Metabolites in super-premium versus standard Chilean Cabernet Sauvignon wines, negative-mode LC–MS

Cabernet Sauvignon grapes harvested in 2018 from vineyards in several Chilean valleys were each made into wine at one experimental winery, using the same standardized red winemaking protocol with alcoholic and then malolactic fermentation. A winery's own classification sorted the wines into quality tiers based on each vineyard's historical quality and expert tasting. This comparison sets the top tier, super-premium, against the lowest tier, standard. Compounds were measured by untargeted reversed-phase LC–MS in negative ion mode and annotated against wine metabolite libraries.

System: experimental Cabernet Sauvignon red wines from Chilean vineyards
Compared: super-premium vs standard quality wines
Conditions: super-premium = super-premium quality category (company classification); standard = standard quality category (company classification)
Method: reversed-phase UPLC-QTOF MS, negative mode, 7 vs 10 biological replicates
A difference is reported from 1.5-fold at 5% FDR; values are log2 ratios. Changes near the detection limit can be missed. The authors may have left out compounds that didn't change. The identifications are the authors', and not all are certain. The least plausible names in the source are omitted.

Of 55 compounds tested, 4 were higher and 2 lower in “super-premium” than in “standard”.

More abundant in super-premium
name,log2 ratio,consistent replicates,q
Astragalin,+2.3,5/6,0.04
Protocatechuic acid,+1.2,7/7,0.004
Flavan-3-ol hexoside,+0.8,6/7,0.04
Isorhamnetin-3-O-(6''-acetylglucoside),+0.8,7/7,0.03

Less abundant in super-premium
metabolite,log2 ratio,consistent replicates,q
Resveratrol,-0.9,7/7,0.02
Tryptophol sulfonate,-0.6,7/7,0.03

The super-premium wines are higher in glycosylated and acetylated flavonols (astragalin, an acetylated isorhamnetin glucoside), a flavan-3-ol hexoside and protocatechuic acid. They are lower in the stilbene resveratrol and in tryptophol sulfonate, which forms when SO2 reacts with a yeast product of tryptophan.